Metabolites in serum of young mice given an olive oil vehicle (negative-mode LC-MS)

Serum was collected from young mice that received olive oil as a vehicle in a study of how aging, the gut microbiota and tryptophan metabolism relate to cognition. Small molecules were extracted with aqueous methanol and profiled by untargeted reversed-phase LC-MS in negative ion mode, which favours acids such as fatty acids, organic acids and sulfated or conjugated compounds.

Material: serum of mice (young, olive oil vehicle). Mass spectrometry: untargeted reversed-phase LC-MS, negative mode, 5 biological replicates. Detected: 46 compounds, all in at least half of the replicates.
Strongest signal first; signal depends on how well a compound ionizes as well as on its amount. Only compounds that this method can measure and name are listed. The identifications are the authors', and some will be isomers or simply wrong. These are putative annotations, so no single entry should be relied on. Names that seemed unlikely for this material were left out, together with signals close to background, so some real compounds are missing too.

| rank | molecule |
| --- | --- |
| 1 | Arachidonic acid |
| 2 | Gluconic acid |
| 3 | p-Cresol sulfate |
| 4 | Tryptophan |
| 5 | Taurodeoxycholic acid |
| 6 | LPE 18:1 |
| 7 | Phenylacetylglycine |
| 8 | 12,13-DiHOME |
| 9 | FA 20:2 |
| 10 | Valine |
| 11 | Taurine |
| 12 | 2-Aminoadipic acid |
| 13 | Citrulline |
| 14 | 4-Pyridoxic acid |
| 15 | Aspartic acid |
| 16 | 2-Oxoglutaric acid |
| 17 | Pentadecanoic acid |
| 18 | N-Acetylphenylalanine |
| 19 | N-Acetylleucine |
| 20 | 2-Oxoadipic acid |
| 21 | Glyceric acid |
| 22 | Myristic acid |
| 23 | Hydroxyphenyllactic acid |
| 24 | Uracil |
| 25 | N-Acetylglutamine |
| 26 | Myristoleic acid |
| 27 | 1-Methylhistidine |
| 28 | Hexadecanedioic acid |
| 29 | alpha-Linolenic acid |
| 30 | Anserine |
| 31 | Adrenic acid |
| 32 | Phenyllactic acid |
| 33 | 3-Methyl-2-oxovaleric acid |
| 34 | Deoxyuridine |
| 35 | Pro-Hyp |
| 36 | Pantothenic acid |
| 37 | Cytidine |
| 38 | Hypoxanthine |
| 39 | Dodecanedioic acid |
| 40 | Malic acid |
| 41 | Corticosterone |
| 42 | Caprylic acid |
| 43 | Inosine |
| 44 | 2-Methylbutyric acid |
| 45 | Xanthine |
| 46 | Biliverdin |

Arachidonic acid gives the strongest signal, followed by gluconic acid and the gut microbe-derived p-cresol sulfate. Other products of bacterial metabolism, such as phenylacetylglycine and hydroxyphenyllactic acid, are also detected, along with the bile acid taurodeoxycholic acid. Untargeted signal intensity depends strongly on how well each compound ionizes, so ranks are not amounts.